== Serum metabolites across control, experimental NEC and Bifidobacterium-treated neonatal mice ==

Mouse pups received oral saline or one of two doses of live Bifidobacterium longum subsp. infantis YLGB-1496 for nine days. This strain was isolated from human milk. Saline-fed pups either stayed untreated or underwent an experimental model of necrotizing enterocolitis (NEC), and both probiotic groups also underwent NEC induction. Serum taken at 13 days of age was profiled by untargeted negative-mode LC-MS.

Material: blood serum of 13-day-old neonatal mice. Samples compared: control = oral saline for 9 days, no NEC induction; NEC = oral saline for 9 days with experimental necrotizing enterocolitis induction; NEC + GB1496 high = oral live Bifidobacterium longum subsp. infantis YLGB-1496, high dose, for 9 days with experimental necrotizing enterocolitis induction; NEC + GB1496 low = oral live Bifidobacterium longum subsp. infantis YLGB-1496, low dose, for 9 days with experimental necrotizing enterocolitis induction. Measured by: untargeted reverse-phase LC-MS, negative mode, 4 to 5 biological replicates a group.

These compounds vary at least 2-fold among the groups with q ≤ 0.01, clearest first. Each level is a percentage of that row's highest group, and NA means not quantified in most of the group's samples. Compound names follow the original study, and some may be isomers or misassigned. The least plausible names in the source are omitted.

metabolite	control	NEC	NEC + GB1496 high	NEC + GB1496 low
alpha-Muricholic acid	2	100	4	7
Malic acid	8	100	21	11
N-Acetylglutamic acid	10	100	10	12
p-Cresol sulfate	6	62	95	100
Xanthosine	15	100	31	22
3-Hydroxy-3-methylglutaric acid	21	100	25	26
Phenol sulfate	28	20	79	100
Inosine	16	100	13	17
Riboflavin	44	100	37	36
4-Pyridoxic acid	27	100	42	34
Inositol	35	100	46	52

Most of the varying metabolites peak in the NEC group without probiotic. These include the purine nucleosides inosine and xanthosine, malic acid and the mouse bile acid alpha-muricholic acid, and they are much lower in the probiotic-treated groups. The aromatic sulfates p-cresol sulfate and phenol sulfate behave differently: both are highest in the two probiotic groups. Both are products of gut bacteria that the host then conjugates.